Bile acids in Lactobacillus reuteri cultures supplemented with hyocholic acid

Lactobacillus reuteri GZ-1, isolated from piglet jejunum, was grown in MRS broth and given 100 µM hyocholic acid at an OD600 of 0.3. The cultures were frozen after 72 h and their bile acids were measured by targeted LC-MS/MS against cultures without added bile acid. Hyocholic acid is a 6α-hydroxylated primary bile acid typical of pigs, and removing its 7α-hydroxyl group yields the secondary bile acid hyodeoxycholic acid. The study reported that this strain produced hyodeoxycholic acid from hyocholic acid, even though 7α-dehydroxylation is usually attributed to other gut bacteria and no 7α-dehydroxylase gene was identified in L. reuteri.

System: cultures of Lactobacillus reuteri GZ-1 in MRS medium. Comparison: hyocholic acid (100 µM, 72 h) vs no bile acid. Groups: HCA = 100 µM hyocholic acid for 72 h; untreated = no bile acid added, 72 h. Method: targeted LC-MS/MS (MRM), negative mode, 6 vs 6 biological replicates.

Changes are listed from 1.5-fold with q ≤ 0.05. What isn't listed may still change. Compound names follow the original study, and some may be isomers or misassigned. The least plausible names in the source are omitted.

Of 5 compounds compared, 2 were higher and none lower in “HCA” than in “untreated”.

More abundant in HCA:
  Hyocholic acid [13000-fold, 6/6 agree]
  Taurochenodeoxycholic acid [3.3-fold, 6/6 agree]

The supplied hyocholic acid rose by more than ten-thousandfold. The small increase in taurochenodeoxycholic acid has no clear route from hyocholic acid and may reflect trace material rather than bacterial metabolism.